Metabolites in human blood plasma from adults in a microplastic exposure and polyphenol trial (negative ion mode)

Plasma was taken from EDTA-anticoagulated venous blood of adults enrolled in a two-phase study. The first phase examined people with differing microplastic exposure. The second was a 28-day randomized, placebo-controlled trial of a composite polyphenol supplement. Small molecules were extracted with acetonitrile and methanol and measured by reverse-phase liquid chromatography with high-resolution mass spectrometry in negative ion mode, pooling all participants and conditions.

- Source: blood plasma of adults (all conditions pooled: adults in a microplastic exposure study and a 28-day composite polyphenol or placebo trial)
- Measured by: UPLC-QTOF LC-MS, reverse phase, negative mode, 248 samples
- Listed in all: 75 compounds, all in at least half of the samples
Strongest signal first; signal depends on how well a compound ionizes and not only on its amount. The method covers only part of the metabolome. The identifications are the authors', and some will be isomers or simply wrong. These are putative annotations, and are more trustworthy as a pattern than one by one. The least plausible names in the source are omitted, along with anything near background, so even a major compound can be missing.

p-Cresol sulfate; Citric acid; LPC 18:0; LPC 18:2; Phenol sulfate; Indoxyl sulfate; Androsterone sulfate; Tryptophan.
LPE 18:2; Glycochenodeoxycholic acid; PI 38:4; PE P-16:0/20:4; PE P-18:0/20:4; 3-Carboxy-4-methyl-5-pentyl-2-furanpropanoic acid; Phenylalanine; (4E,15Z)-Bilirubin.
SM 34:2;O2; LPE 18:1; PC O-16:0/20:4; CMPF; Glutamine; Deoxycholic acid; Bilirubin; LPE 22:6.
PE 18:0_20:4; PE 38:6; PE 36:4; Malic acid; Phenylacetylglutamine; Indolelactic acid; PE P-18:0/22:6; PI 18:0_18:2.
Hippuric acid; 4-Ethylphenyl sulfate; Octadecanedioic acid; 4-Hydroxyphenyllactic acid; Glucose; 2-Hydroxyisocaproic acid; Guaiacol sulfate; LPE P-18:0.
PE 34:2; PE P-16:0/18:2; PE 18:1_18:2; Phenyllactic acid; gamma-Glu-Leu; 13-HODE; Aconitic acid; N-Acetylaspartic acid.
Uridine; Tetradecanedioic acid; N-Acetylglutamine; Theophylline; Hexadecanedioic acid; PE P-16:0/20:5; Taurine; Glu-Phe.
N-Acetylphenylalanine; 13-OxoODE; N-Acetylleucine; Sebacic acid; N-Acetyltryptophan; Undecanedioic acid; Glu-Val; 1,7-Dimethyluric acid.
Homovanillic acid sulfate; 3-Methylxanthine; LPE 20:5; Imidazolelactic acid; 3-(3-Hydroxyphenyl)propionic acid sulfate; p-Cresol glucuronide; 4-Pyridoxic acid; Threonic acid.
Dihydroferulic acid; Indole-3-acetic acid; 1-Methyluric acid.

Several of the strongest signals are sulfated compounds made jointly by gut bacteria and the host, such as p-cresol sulfate, indoxyl sulfate and phenol sulfate, together with lysophospholipids and plasmalogen phosphatidylethanolamines. Diet-linked compounds also appear, including the furan fatty acid metabolite CMPF and caffeine breakdown products such as theophylline and methylxanthines.